## epsilon-(gamma-Glutamyl)lysine

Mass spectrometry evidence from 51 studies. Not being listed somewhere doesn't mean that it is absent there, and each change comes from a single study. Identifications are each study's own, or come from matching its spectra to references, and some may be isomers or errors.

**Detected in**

blood plasma (Homo sapiens)	8 studies
blood serum (Homo sapiens)	6 studies
blood serum (Mus musculus)	5 studies
urine (Homo sapiens)	3 studies
feces (Homo sapiens)	3 studies
cecal contents (Mus musculus)	2 studies
blood plasma (Mus musculus)	2 studies
liver (Mus musculus)	2 studies
brain (Mus musculus)	2 studies
feces (Mus musculus)	2 studies
taproot (Beta vulgaris)	1 study
feces (Felis catus)	1 study
HEK293 cells (Homo sapiens)	1 study
colostrum (Homo sapiens)	1 study
colon (Homo sapiens)	1 study
bronchial epithelial lining fluid (Homo sapiens)	1 study
nasal lavage fluid (Homo sapiens)	1 study
sputum (Homo sapiens)	1 study
PC-3M cells (Homo sapiens)	1 study
skin (Homo sapiens)	1 study
patient-derived xenograft tumor (Homo sapiens with Mus musculus)	1 study
breast tumor (Homo sapiens)	1 study
meconium (Homo sapiens)	1 study
MDA-MB-231 cells (Homo sapiens)	1 study
glioblastoma xenograft (Homo sapiens with Mus musculus)	1 study
pancreas (Homo sapiens)	1 study
Panc 10.05 cells (Homo sapiens)	1 study
ISE6 cells (Ixodes scapularis)	1 study
ISE6 cells (Ixodes scapularis with Anaplasma phagocytophilum)	1 study
ISE6 cells (Ixodes scapularis with Borrelia burgdorferi)	1 study
ISE6 cells (Ixodes scapularis with Rickettsia buchneri)	1 study
MSIE cells (Mus musculus)	1 study
gastrocnemius muscle (Mus musculus)	1 study
lung (Mus musculus)	1 study
epididymal white adipose tissue (Mus musculus)	1 study
skeletal muscle (Mus musculus)	1 study
visceral white adipose tissue (Mus musculus)	1 study
embryonic stem cells (Mus musculus)	1 study
prostate (Mus musculus)	1 study
placenta (Mus musculus)	1 study
quadriceps muscle (Mus musculus)	1 study
embryonic fibroblasts (Mus musculus)	1 study
striatum (Mus musculus)	1 study
heart (Mus musculus)	1 study
cecal content (Rattus norvegicus)	1 study
blood serum (Rattus norvegicus)	1 study
heart (Sus scrofa)	1 study

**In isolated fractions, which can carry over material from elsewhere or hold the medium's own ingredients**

MSIE cells, culture medium (Mus musculus)	1 study

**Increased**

brain tissue (cortex, hippocampus and thalamus) of male C57BL/6J mice; stroke ipsilateral vs sham, 1 day: 1.8x (n=6)
brain tissue (cortex, hippocampus and thalamus) of male C57BL/6J mice; stroke ipsilateral vs sham, 4 weeks: 1.6x (n=6)
feces of female C57BL/6J mice; antibiotic treatment vs untreated: 11x (n=8)
lung of female ApoE-/- mice; cigarette smoke vs filtered air, 3 months: 4.5x (n=9)
lung of female ApoE-/- mice; cigarette smoke vs filtered air, 6 months: 5.1x (n=9)
immortalized mouse small intestinal epithelial (MSIE) cells; 2 mM butyrate (2 days) vs untreated: 1.6x (n=4)
pancreatic tissue from patients with pancreatic ductal adenocarcinoma; PDAC tumor vs non-tumor pancreatic tissue: 2.8x (n=33)

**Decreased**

lung of female ApoE-/- mice; smoking cessation after 3 months vs continued cigarette smoke, 6 months: 3.8x (n=9)
lung of female ApoE-/- mice; switch to CHTP 1.2 after 3 months vs continued cigarette smoke, 6 months: 2.4x (n=9)
dorsolateral prostate lobes of 24-week-old FVB mice; Hi-MYC vs wild type, both on control diet: 3.6x (n=6)
dorsolateral prostate lobes of 24-week-old FVB mice; Hi-MYC vs wild type, both on high-fat diet: 4.2x (n=6)

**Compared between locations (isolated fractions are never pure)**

brain tissue (cortex, hippocampus and thalamus) of male C57BL/6J mice; ipsilateral vs contralateral hemisphere, 1 day after stroke: 2.1x higher (n=7)
brain tissue (cortex, hippocampus and thalamus) of male C57BL/6J mice; ipsilateral vs contralateral hemisphere, 2 weeks after stroke: 1.8x higher (n=6)
brain tissue (cortex, hippocampus and thalamus) of male C57BL/6J mice; ipsilateral vs contralateral hemisphere, 4 weeks after stroke: 1.6x higher (n=7)
brain tissue (cortex, hippocampus and thalamus) of male C57BL/6J mice; ipsilateral vs contralateral hemisphere, 8 weeks after stroke: 1.5x higher (n=6)